== Choline lipids, sphingomyelins and glycerolipids in human saliva at rest (positive-ion LC-MS) ==

Saliva was collected by passive drooling, after water rinses, from young male wildland firefighters before a 45-minute strenuous hike in full gear. Lipids were extracted with chloroform and methanol and analysed by reverse-phase LC-MS/MS in positive-ion mode. Whole saliva mixes glandular secretions with shed oral cells and microbes.

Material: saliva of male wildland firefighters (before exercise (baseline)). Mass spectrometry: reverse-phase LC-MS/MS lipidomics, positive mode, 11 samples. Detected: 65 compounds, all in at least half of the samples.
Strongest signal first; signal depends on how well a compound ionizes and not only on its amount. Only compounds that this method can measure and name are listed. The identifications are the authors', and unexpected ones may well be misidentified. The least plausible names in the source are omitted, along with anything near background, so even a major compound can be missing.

  PC 16:0_18:2
  SM 18:1;O2/16:0
  PC 16:0_18:1
  PC 18:0_18:1
  PC 18:0_18:2
  PC 18:1_18:2
  TG 18:1_18:2_18:2 or TG 18:1_18:1_18:3
  TG 18:1_18:1_18:2
  PC 18:1_18:1
  TG 52:3
  TG 18:1_18:1_18:1 or TG 18:0_18:1_18:2
  TG 18:2_18:2_18:2 or TG 18:1_18:2_18:3
  SM 18:1;O2/24:1
  TG 16:0_18:1_18:1
  SM 18:1;O2/24:0
  PC 16:0_16:0
  TG 52:4
  SM 18:1;O2/22:0
  TG 16:0_18:0_18:1
  TG 18:0_18:1_18:1
  TG 16:0_16:0_18:2 or TG 16:0_16:1_18:1
  TG 16:0_16:0_18:1
  PC 16:0_16:1
  SM 18:1;O2/18:0
  SM 18:1;O2/20:0
  PC P-16:0/18:2
  TG 50:3
  TG 16:0_16:0_16:1 or TG 14:0_16:0_18:1
  PC 16:0_20:4
  PC 16:0_18:0
  PC 18:2_18:2
  TG 48:2
  TG 54:1
  PC 18:0_20:4
  TG 16:1_18:2_18:2 or TG 16:0_18:2_18:3
  PC P-16:0/20:4
  SM 18:1;O2/23:0
  PC 16:0_20:3
  HexCer 18:1;O2/24:1
  DG 16:0_18:1 or DG 16:1_18:0
  LPC 16:0
  DG 18:1_18:1
  LPC 18:0
  DG 16:0_18:2
  PC 18:0_20:3
  DG 18:1_18:2
  LPC 18:1
  DG 18:0_18:1
  TG 16:0_16:0_18:0
  CE 18:2
  DG 18:0_20:4
  HexCer 18:1;O2/24:0
  DG 18:2_18:2
  PC 16:0_22:6
  LPC 18:2
  DG 16:0_16:0
  PC P-18:0/20:4
  DG 18:0_18:0
  LPC O-16:0
  CAR 16:0
  PC 18:0_22:6
  TG 16:0_16:0_16:0
  LPC O-18:0
  SPB 18:1;O2
  LPC 16:1

Phosphatidylcholines (PC 16:0_18:2, PC 16:0_18:1) and sphingomyelin 18:1;O2/16:0 have the strongest signals. Triglycerides rich in oleate and linoleate make up much of the rest, together with diacylglycerols and hexosylceramides.